# TG 40:0

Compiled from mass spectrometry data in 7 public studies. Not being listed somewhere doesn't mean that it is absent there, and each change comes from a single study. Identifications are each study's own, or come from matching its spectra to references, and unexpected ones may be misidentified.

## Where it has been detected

* blood plasma (Homo sapiens) | 3 studies
* urine (Homo sapiens) | 1 study
* breast milk (Homo sapiens) | 1 study
* esophageal squamous cell carcinoma cells (Homo sapiens) | 1 study
* liver (Mus musculus) | 1 study